## Lipids detected in mouse liver after bile duct ligation or sham surgery (negative ion mode)

Livers were collected from 8-week-old C57BL/6J mice seven days after either bile duct ligation, a surgical model of obstructive cholestasis, or a sham operation. The study compared mice lacking the ceramidase ACER3 in hepatocytes with littermate controls. ACER3 breaks down unsaturated ceramides. Lipids were extracted and profiled by C30 reversed-phase LC-MS in negative ion mode, and species were named by database matching.

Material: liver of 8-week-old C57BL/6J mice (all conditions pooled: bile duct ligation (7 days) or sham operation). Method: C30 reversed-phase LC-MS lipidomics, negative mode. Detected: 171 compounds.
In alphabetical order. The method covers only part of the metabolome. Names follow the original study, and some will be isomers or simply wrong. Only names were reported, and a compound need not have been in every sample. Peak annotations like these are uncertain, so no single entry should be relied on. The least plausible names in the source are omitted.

- Cer 18:1;O2/16:0
- Cer 18:1;O2/22:0
- Cer 18:1;O2/24:0
- Cer 18:1;O2/24:1
- Cer 36:1;O2
- CL 16:0_16:0_18:1_18:1
- CL 16:0_16:0_18:1_18:2
- CL 16:0_16:1_18:1_18:2
- CL 16:0_18:1_18:1_18:1
- CL 16:0_18:1_18:1_18:2
- CL 16:1_18:1_18:1_18:2
- CL 16:1_18:1_18:2_18:2
- CL 16:1_18:2_18:2_18:2
- CL 18:1_18:1_18:1_18:2
- CL 18:1_18:1_18:2_18:2
- CL 18:1_18:2_18:2_18:2
- CL 18:1_18:2_18:2_20:4
- CL 18:2_18:2_18:2_18:2
- CL 18:2_18:2_18:2_20:4
- CL 18:2_18:2_18:2_22:6
- CL 72:4
- LPC 14:0
- LPC 16:0
- LPC 16:1
- LPC 17:0
- LPC 18:0
- LPC 18:1
- LPC 18:2
- LPC 18:3
- LPC 20:1
- LPC 20:2
- LPC 20:3
- LPC 20:4
- LPC 20:5
- LPC 22:4
- LPC 22:5
- LPC 22:6
- LPC O-16:0
- LPC O-18:0
- LPC P-16:0
- LPC P-18:0
- LPE 16:0
- LPE 16:1
- LPE 18:0
- LPE 18:1
- LPE 18:2
- LPE 20:3
- LPE 20:4
- LPE 22:6
- LPI 16:0
- LPI 18:0
- LPI 18:1
- LPI 18:2
- LPI 20:4
- LPS 18:0
- PA 16:0_16:1
- PA 16:0_18:1
- PA 16:0_18:2
- PA 16:0_20:4
- PA 18:0_18:1
- PA 18:0_20:4
- PA 18:1_18:1
- PA 18:1_18:2
- PA 18:1_20:4
- PA 38:6
- PC 16:0_16:0
- PC 16:0_16:1
- PC 16:0_18:0
- PC 16:0_18:1
- PC 16:0_18:2
- PC 16:0_18:3
- PC 16:0_20:4
- PC 16:0_20:5
- PC 16:0_22:6
- PC 16:1_18:2
- PC 16:1_20:4
- PC 16:1_22:6
- PC 18:0_18:1
- PC 18:0_18:2
- PC 18:0_20:2
- PC 18:0_20:3
- PC 18:0_20:4
- PC 18:0_20:5
- PC 18:0_22:4
- PC 18:0_22:5
- PC 18:0_22:6
- PC 18:1_18:1
- PC 18:1_18:2
- PC 18:1_20:3
- PC 18:1_20:4
- PC 18:1_22:4
- PC 18:1_22:6
- PC 18:2_20:4
- PC 18:2_22:6
- PC O-16:0_16:0
- PC O-16:0_18:1
- PC O-18:0_16:0
- PC O-18:0_20:4
- PE 16:0_16:0
- PE 16:0_16:1
- PE 16:0_18:0
- PE 16:0_18:1
- PE 16:0_18:2
- PE 16:0_18:3
- PE 16:0_20:4
- PE 16:0_20:5
- PE 16:0_22:6
- PE 18:0_18:1
- PE 18:0_18:2
- PE 18:0_20:2
- PE 18:0_20:3
- PE 18:0_20:4
- PE 18:0_20:5
- PE 18:0_22:4
- PE 18:0_22:5
- PE 18:1_18:2
- PE 18:1_20:4
- PE 18:1_22:5
- PE 18:1_22:6
- PE 18:2_22:6
- PE P-16:0_18:1
- PE P-16:0_20:4
- PE P-16:0_22:4
- PE P-16:0_22:6
- PE P-18:0_16:0
- PE P-18:0_18:1
- PE P-18:0_20:4
- PE P-18:0_22:4
- PE P-18:0_22:5
- PE P-18:0_22:6
- PE P-36:2
- PG 16:0_18:1
- PG 16:0_18:2
- PG 18:0_18:1
- PG 18:1_18:1
- PG 18:1_18:2
- PG 18:1_20:4
- PG 18:1_22:6
- PG 18:2_18:2
- PG 38:4
- PI 16:0_18:2
- PI 16:0_20:3
- PI 16:0_20:4
- PI 16:0_22:6
- PI 18:0_18:1
- PI 18:0_18:2
- PI 18:0_20:3
- PI 18:0_20:4
- PI 18:0_22:5
- PI 18:0_22:6
- PI 18:1_18:2
- PI 18:1_20:4
- PI 34:1
- PS 16:0_18:1
- PS 16:0_18:2
- PS 16:0_20:4
- PS 16:0_22:6
- PS 18:0_18:1
- PS 18:0_18:2
- PS 18:0_20:3
- PS 18:0_20:4
- PS 18:0_22:4
- PS 18:0_22:5
- PS 18:0_22:6
- PS 18:1_20:4
- SM 18:1;O2/16:0
- SM 41:1;O2
- SM 41:2;O2
- SM 42:0;O2
- SM 42:1;O2
- SM 42:2;O2

Negative mode picks up the acidic and anionic phospholipids, so this list includes phosphatidylserines, phosphatidylinositols, phosphatidylglycerols and phosphatidic acids, as well as cardiolipins. Many cardiolipins carry several 18:2 chains, as expected for the mitochondrial inner membrane. The samples pool cholestatic and sham livers, so species found only after injury cannot be separated from the normal liver lipidome here.